**Metabolites in red branch bark of Salix miyabeana (positive ion mode)**

Red bark from the ornamental shrub willow Salix miyabeana was scraped from nursery branches, frozen and extracted in cold aqueous methanol. Extracts were separated by reverse-phase liquid chromatography and analysed by Orbitrap mass spectrometry in positive ion mode, where anthocyanins ionize well. Anthocyanins are red-to-purple flavonoid pigments stored in the vacuole, and the study sought to relate them and other pigments to bark colour.

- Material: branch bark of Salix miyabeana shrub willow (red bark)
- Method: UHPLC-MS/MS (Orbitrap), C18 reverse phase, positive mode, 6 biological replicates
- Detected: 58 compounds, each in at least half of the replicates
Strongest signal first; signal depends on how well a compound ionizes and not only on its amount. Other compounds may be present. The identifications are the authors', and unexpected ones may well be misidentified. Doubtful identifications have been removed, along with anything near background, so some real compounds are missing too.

1. Kuromanin
2. Choline
3. Taxifolin
4. Glutamic acid
5. Phosphocholine
6. Glutathione
7. Glutamine
8. Maltose
9. Procyanidin B2
10. Avicularin
11. Epigallocatechin
12. Chlorogenic acid
13. Aspartic acid
14. Myricetin
15. Pyroglutamic acid
16. Phenylalanine
17. Glutathione disulfide
18. Glucose 1-phosphate
19. Tremulacin
20. Kaempferol
21. Threonine
22. Trigonelline
23. Isoleucine
24. Adenosine
25. Allantoin
26. MG 18:0
27. Proline
28. Tyrosine
29. Pantothenic acid
30. LPC 18:3
31. Pelargonidin
32. Protocatechuic acid
33. Ferulic acid
34. LPE 18:2
35. gamma-Glu-Cys
36. 9,10,11-Trihydroxy-12-octadecenoic acid
37. MG 16:0
38. Uracil
39. 9,10,13-TriHODE
40. MG 18:1
41. LPE 18:3
42. Lysine
43. NAD+
44. Glycerol 3-phosphate
45. Arginine
46. Citrulline
47. Asparagine
48. Gly-Pro
49. Histidine
50. Methionine
51. 9-OxoODE
52. Cytidine
53. Ornithine
54. LPC 14:0
55. Guanosine
56. Hypoxanthine
57. Xanthine
58. Abscisic acid

Kuromanin (cyanidin 3-O-glucoside), a red anthocyanin, gives by far the strongest signal, consistent with the bark colour. Related flavonoids such as taxifolin, procyanidin B2, epigallocatechin and avicularin follow, together with chlorogenic acid. Signal intensity differs between compounds with ionization efficiency, so ranks do not translate directly into amounts.